== 3-Hydroxybutyric acid (entries 1 to 155 of 310) ==

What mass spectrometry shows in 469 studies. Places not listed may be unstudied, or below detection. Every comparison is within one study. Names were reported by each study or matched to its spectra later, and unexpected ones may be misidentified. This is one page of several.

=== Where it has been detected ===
blood serum (Homo sapiens) | 49 studies
blood plasma (Homo sapiens) | 39 studies
blood serum (Mus musculus) | 38 studies
feces (Homo sapiens) | 26 studies
feces (Mus musculus) | 25 studies
liver (Mus musculus) | 23 studies
blood plasma (Mus musculus) | 13 studies
urine (Homo sapiens) | 10 studies
blood serum (Rattus norvegicus) | 10 studies
heart (Mus musculus) | 8 studies
cecal contents (Mus musculus) | 7 studies
colon contents (Mus musculus) | 7 studies
rumen fluid (Bos taurus) | 6 studies
cecal contents (Gallus gallus) | 6 studies
liver (Rattus norvegicus) | 6 studies
blood plasma (Bos taurus) | 5 studies
milk (Bos taurus) | 5 studies
blood (Homo sapiens) | 5 studies
brain (Mus musculus) | 5 studies
blood serum (Bos taurus) | 4 studies
gastrocnemius muscle (Mus musculus) | 4 studies
longissimus dorsi muscle (Ovis aries) | 4 studies
blood serum (Sus scrofa) | 4 studies
feces (Sus scrofa) | 4 studies
saliva (Homo sapiens) | 3 studies
colon (Mus musculus) | 3 studies
intestinal contents (Mus musculus) | 3 studies
blood serum (Ovis aries) | 3 studies
blood plasma (Rattus norvegicus) | 3 studies
feces (Bos taurus) | 2 studies
rectal contents (Bos taurus) | 2 studies
rumen fluid (Capra hircus) | 2 studies
blood serum (Capra hircus) | 2 studies
liver (Eleutheronema tetradactylum) | 2 studies
blood serum (Gallus gallus) | 2 studies
breast milk (Homo sapiens) | 2 studies
lung (Mus musculus) | 2 studies
brown adipocytes (Mus musculus) | 2 studies
hepatocellular carcinoma (Mus musculus) | 2 studies
hippocampus (Mus musculus) | 2 studies
skeletal muscle (Mus musculus) | 2 studies
liver tumor (Mus musculus) | 2 studies
cerebral cortex (Mus musculus) | 2 studies
quadriceps muscle (Mus musculus) | 2 studies
liver (Oncorhynchus mykiss) | 2 studies
feces (Rattus norvegicus) | 2 studies
heart (Sus scrofa) | 2 studies
colon contents (Sus scrofa) | 2 studies
forest soil (microbial community) | 2 studies
whey (Acetobacter fabarum with Lactococcus lactis with Bos taurus) | 1 study
whey (Acetobacter ghanensis with Lactococcus lactis with Bos taurus) | 1 study
salivary gland (Aedes aegypti) | 1 study
skin (Ahaetulla prasina) | 1 study
skin (Anas platyrhynchos) | 1 study
larva (Anisakis simplex) | 1 study
whole body (Anopheles coluzzii with Plasmodium falciparum) | 1 study
hindgut (Apis mellifera) | 1 study
hemolymph (Bombus terrestris) | 1 study
midgut (Bombyx mori) | 1 study
whole larva (Bombyx mori) | 1 study
lung (Bos grunniens) | 1 study
milk (Bos grunniens) | 1 study
liver (Bos taurus) | 1 study
MDBK cells (Bos taurus) | 1 study
mammary gland (Bos taurus) | 1 study
milk (Bubalus bubalis) | 1 study
milk (Camelus bactrianus) | 1 study
cultured cells (Candida albicans) | 1 study
blood plasma (Canis lupus familiaris) | 1 study
blood plasma (Capra hircus) | 1 study
skin (Capra hircus) | 1 study
milk (Capra hircus) | 1 study
ovary (Capra hircus) | 1 study
uterus (Capra hircus) | 1 study
antler tip mesenchyme (Cervus nippon) | 1 study
sperm (Crassostrea gigas) | 1 study
oocytes (Crassostrea gigas) | 1 study
hindgut (Cyprinus carpio) | 1 study
hindgut (Cyprinus carpio with Aeromonas hydrophila) | 1 study
larva (Danio rerio) | 1 study
larva (Danio rerio with Streptococcus pneumoniae) | 1 study
whole body (Drosophila melanogaster) | 1 study
epidermis (Epinephelus fuscoguttatus x Epinephelus lanceolatus) | 1 study
milk (Equus asinus) | 1 study
blood plasma (Equus caballus) | 1 study
milk (Equus caballus) | 1 study
cultured cells (Escherichia coli) | 1 study
feces (Felis catus) | 1 study
lung (Gallus gallus) | 1 study
lung (Gallus gallus with Avian orthoavulavirus 1) | 1 study
blood plasma (Gallus gallus) | 1 study
blood plasma (Gallus gallus with Mycoplasma synoviae) | 1 study
intestinal contents (Gallus gallus) | 1 study
seminal plasma (Gallus gallus) | 1 study
breast muscle (Gallus gallus) | 1 study
cecum (Gallus gallus) | 1 study
jejunal contents (Gallus gallus) | 1 study
liver (Gallus gallus) | 1 study
subcutaneous adipose tissue (Gallus gallus domesticus) | 1 study
tempeh (Glycine max with Rhizopus sp.) | 1 study
HEK293 cells (Homo sapiens) | 1 study
liver (Homo sapiens) | 1 study
iPSC-derived cardiomyocytes (Homo sapiens) | 1 study
HONE-1 cells (Homo sapiens) | 1 study
T47D cells (Homo sapiens) | 1 study
colostrum (Homo sapiens) | 1 study
U2OS cells (Homo sapiens) | 1 study
THLE-2 cells (Homo sapiens) | 1 study
left atrial appendage (Homo sapiens) | 1 study
cerebrospinal fluid (Homo sapiens) | 1 study
tear fluid (Homo sapiens) | 1 study
kidney (Homo sapiens) | 1 study
AGS cells (Homo sapiens with Helicobacter pylori with Latilactobacillus sakei) | 1 study
AGS cells (Homo sapiens) | 1 study
bronchial epithelial lining fluid (Homo sapiens) | 1 study
nasal lavage fluid (Homo sapiens) | 1 study
sputum (Homo sapiens) | 1 study
Ramos cells (Homo sapiens) | 1 study
skin (Homo sapiens) | 1 study
HEK293T cells (Homo sapiens) | 1 study
patient-derived xenograft tumor (Homo sapiens with Mus musculus) | 1 study
breast tumor (Homo sapiens) | 1 study
meconium (Homo sapiens) | 1 study
oropharynx (Homo sapiens) | 1 study
SCC13 cells (Homo sapiens) | 1 study
MCF-7 cells (Homo sapiens) | 1 study
MDA-MB-231 cells (Homo sapiens) | 1 study
HSC-3 cells (Homo sapiens) | 1 study
red blood cells (Homo sapiens) | 1 study
milk (Homo sapiens) | 1 study
Lu-139 xenograft tumor (Homo sapiens with Mus musculus) | 1 study
xenograft tumor (Homo sapiens with Mus musculus) | 1 study
glioblastoma xenograft (Homo sapiens with Mus musculus) | 1 study
nasal mucus (Homo sapiens) | 1 study
ascending aorta (Homo sapiens) | 1 study
follicular fluid (Homo sapiens) | 1 study
THP-1 cells (Homo sapiens) | 1 study
pancreas (Homo sapiens) | 1 study
Panc 10.05 cells (Homo sapiens) | 1 study
HepG2 cells (Homo sapiens) | 1 study
synovial fluid (Homo sapiens) | 1 study
beer residue (Hordeum vulgare with Triticum dicoccon) | 1 study
ISE6 cells (Ixodes scapularis) | 1 study
ISE6 cells (Ixodes scapularis with Anaplasma phagocytophilum) | 1 study
ISE6 cells (Ixodes scapularis with Borrelia burgdorferi) | 1 study
ISE6 cells (Ixodes scapularis with Rickettsia buchneri) | 1 study
fermented milk (Lactococcus lactis with Bos taurus) | 1 study
whey (Lactococcus lactis with Bos taurus) | 1 study
anterior insular cortex (Macaca fascicularis) | 1 study
parietal cortex (Macaca fascicularis) | 1 study
primary visual cortex (Macaca fascicularis) | 1 study
feces (Manis javanica with Manis pentadactyla) | 1 study
acute myeloid leukemia cells (Mus musculus) | 1 study
bone marrow-derived dendritic cells (Mus musculus) | 1 study
duodenal contents (Mus musculus) | 1 study